**7-Ketodeoxycholic acid**

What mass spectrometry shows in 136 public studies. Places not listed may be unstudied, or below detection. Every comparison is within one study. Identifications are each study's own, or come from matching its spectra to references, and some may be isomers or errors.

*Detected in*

feces (Mus musculus) | 32 studies
feces (Homo sapiens) | 22 studies
blood serum (Mus musculus) | 18 studies
cecal contents (Mus musculus) | 12 studies
liver (Mus musculus) | 10 studies
blood plasma (Homo sapiens) | 7 studies
blood plasma (Mus musculus) | 5 studies
colon contents (Mus musculus) | 4 studies
blood serum (Rattus norvegicus) | 4 studies
feces (Rattus norvegicus) | 4 studies
blood serum (Homo sapiens) | 2 studies
intestinal contents (Mus musculus) | 2 studies
cecal content (Rattus norvegicus) | 2 studies
jejunum (Bos grunniens) | 1 study
jejunum (Bos grunniens with Escherichia coli) | 1 study
jejunum (Bos grunniens with Escherichia coli with Pediococcus pentosaceus) | 1 study
rectal contents (Bos taurus) | 1 study
feces (Cervus elaphus) | 1 study
feces (Felis catus) | 1 study
cecal contents (Gallus gallus) | 1 study
urine (Homo sapiens) | 1 study
patient-derived xenograft tumor (Homo sapiens with Mus musculus) | 1 study
feces (Manis javanica with Manis pentadactyla) | 1 study
cecal contents (Mus musculus with Clostridioides difficile) | 1 study
feces (Mus musculus with Romboutsia ilealis) | 1 study
feces (Mus musculus with Chlamydia muridarum) | 1 study
feces (Mus musculus with Rhizopus microsporus) | 1 study
feces (Mus musculus with Limosilactobacillus fermentum) | 1 study
gastrocnemius muscle (Mus musculus) | 1 study
colon (Mus musculus) | 1 study
colonic contents (Mus musculus) | 1 study
intestinal contents (Mus musculus with Escherichia coli) | 1 study
colonic contents (Ovis aries) | 1 study
colon (Rattus norvegicus) | 1 study
ileal contents (Rattus norvegicus) | 1 study
liver (Rattus norvegicus) | 1 study
intestinal contents (Rattus norvegicus) | 1 study
blood plasma (Rattus norvegicus) | 1 study
blood serum (Sus scrofa) | 1 study
cecal content (Sus scrofa) | 1 study

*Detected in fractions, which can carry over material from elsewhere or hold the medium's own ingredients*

duodenum, mucus (Camelus bactrianus) | 1 study
jejunum, mucus (Camelus bactrianus) | 1 study
ileum, mucus (Camelus bactrianus) | 1 study

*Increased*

blood serum of 87-week-old female C57BL/6J mice | calorie restriction in two meals (fasted overnight) vs ad libitum feeding (not fasted) | 2.5x (n=8)
caecal content of male C57BL/6J mice | antibiotics vs untreated, both on high-fat diet for 56 days | 3x (n=7)
feces of human infants at risk of allergy | 6 months vs baseline (under 16 weeks), vaginally delivered non-allergic infants | 3.8x (n=39)
feces of mice | fecal microbiota transplantation vs none after antibiotics, both PRV-infected (2 dpi) | 530x (n=4)
feces of Gansu red deer (Cervus elaphus kansuensis) | wild vs captive red deer | 2.3x (n=6)
gastrocnemius muscle of adult female C57BL/6J mice | cecal transfer from exercise-trained vs sedentary donors, both with hindlimb immobilization | 5.3x (n=9)
right hepatic lobe of mice | lethal-dose etomidate vs control | 28x (n=5)
liver of male C57BL/6J mice | calorie restriction vs chow diet ad libitum (12 weeks) | 2.8x (n=8)

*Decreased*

blood plasma of 12-week-old C57BL/6J mice | TDP-43 ALS model vs wild type | 7.8x (n=8)
blood serum of LPS-treated mice | high-fat diet vs normal diet, both with LPS | 9.6x (n=6)
blood serum of female C57BL/6 mice | E. coli bladder infection (day 3) vs uninfected | 9.8x (n=6)
blood serum of female C57BL/6 mice | broad-spectrum antibiotics vs untreated, both uninfected | quantified only in uninfected control (n=6)
caecal content of male C57BL/6J mice | high-fat diet vs normal diet, 2 days | 8.6x (n=4)
colon tissue of male C57BL/6J mice | 14 Gy abdominal irradiation (3.5 days) vs sham irradiation | 14x (n=6)
feces of male Sprague-Dawley rats | ANIT-induced cholestasis vs vehicle control | 17x (n=6)
feces of female C57BL/6J mice | antibiotic treatment vs untreated | quantified only in control (n=8)
liver of C57BL/6 mice | high-fat high-sucrose diet vs low-fat low-sucrose diet | 13x (n=8)